## Metabolites in Lactobacillus plantarum JYLP326 culture supernatant (negative ion mode)

Lactobacillus plantarum strain JYLP326 was cultured and its cell-free supernatant profiled by untargeted reverse-phase LC-MS/MS with negative ionization. The study screened several probiotic strains for their effect alongside gefitinib, an EGFR tyrosine kinase inhibitor used in non-small cell lung cancer. The supernatant reflects the medium as modified by bacterial growth.

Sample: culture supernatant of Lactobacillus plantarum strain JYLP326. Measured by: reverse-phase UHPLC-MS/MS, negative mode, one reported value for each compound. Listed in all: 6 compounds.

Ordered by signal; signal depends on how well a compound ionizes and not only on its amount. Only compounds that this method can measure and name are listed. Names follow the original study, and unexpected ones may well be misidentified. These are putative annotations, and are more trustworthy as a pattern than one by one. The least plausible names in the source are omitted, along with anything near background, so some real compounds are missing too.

1. 2-Hydroxycaproic acid
2. Citric acid
3. 3-Hydroxydecanoic acid
4. Phenylpyruvic acid
5. Glu-Gln
6. Cytidine

The strongest identified signals are 2-hydroxycaproic acid and citric acid, followed by 3-hydroxydecanoic acid. Mass alone cannot distinguish 2-hydroxycaproic acid from its isomer 2-hydroxyisocaproic acid, which lactobacilli form from leucine.